== Targeted metabolites in dissolved organic matter of ambient seawater next to Ircinia strobilina sponges, Florida Keys ==

Ircinia strobilina is a large Caribbean sponge that hosts dense microbial communities. Here, incurrent seawater was drawn slowly from beside individual sponges on Florida Keys reefs. The water was filtered at 0.2 µm, and its dissolved organic matter was concentrated by PPL solid-phase extraction. Compounds in a targeted panel were then quantified by positive-mode LC-MS/MS with external calibration.

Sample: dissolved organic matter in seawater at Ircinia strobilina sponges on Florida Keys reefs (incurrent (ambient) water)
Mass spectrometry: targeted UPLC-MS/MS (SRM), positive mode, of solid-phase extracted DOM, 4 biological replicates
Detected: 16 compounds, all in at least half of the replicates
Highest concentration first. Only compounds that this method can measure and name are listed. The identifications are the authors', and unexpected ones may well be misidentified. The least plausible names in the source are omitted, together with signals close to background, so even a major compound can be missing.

Rank	Metabolite
1	Citrulline
2	Isoleucine
3	Choline
4	GABA
5	Phenylalanine
6	Tyrosine
7	Carnitine
8	4-Amino-5-aminomethyl-2-methylpyrimidine
9	4-Aminobenzoic acid
10	N-Acetylmuramic acid
11	Xanthine
12	Indole-3-acetic acid
13	Guanine
14	Glutathione disulfide
15	Adenosine
16	Dethiobiotin

Citrulline, an intermediate of the urea cycle and arginine metabolism, tops this panel, followed by isoleucine. Several amino acids and related amines are detected, including phenylalanine, tyrosine, GABA and carnitine. The B-vitamin-related compounds 4-aminobenzoic acid, dethiobiotin and a thiamine pyrimidine precursor are also detected.